Title: Medium conditioned on mouse white adipocytes differentiated with the PPARδ agonist GW0742 versus untreated adipocytes

Mouse white adipocytes differentiated from adipose stromal vascular cells were exposed to GW0742, a selective agonist of the nuclear receptor PPARδ, throughout differentiation. PPARδ activation drives fatty acid oxidation and can push white adipocytes toward a brown-like (beige) thermogenic state. After washing, the cells conditioned serum-free medium for 24 hours, and the medium's small molecules were compared with medium from untreated adipocytes by GC-MS.

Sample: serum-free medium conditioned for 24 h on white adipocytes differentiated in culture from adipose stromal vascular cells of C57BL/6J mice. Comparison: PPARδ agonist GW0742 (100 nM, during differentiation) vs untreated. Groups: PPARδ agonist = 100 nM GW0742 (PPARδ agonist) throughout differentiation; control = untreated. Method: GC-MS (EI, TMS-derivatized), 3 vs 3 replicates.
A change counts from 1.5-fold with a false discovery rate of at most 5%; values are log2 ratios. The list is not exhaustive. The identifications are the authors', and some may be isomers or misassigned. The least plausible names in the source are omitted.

Of 45 compounds compared, 2 were higher and 1 lower in “PPARδ agonist” than in “control”.

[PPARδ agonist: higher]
- 2-Hydroxy-3-methylbutyric acid: +2.5, 3/3 agree
- Glycerol: +1.3, 3/3 agree

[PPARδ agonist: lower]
- Glucose: -2.4, 3/3 agree

Glycerol, released when stored fat is broken down, is higher in the medium of treated cells, and glucose is lower, consistent with greater uptake. 2-Hydroxy-3-methylbutyric acid, a product of valine breakdown, rises most.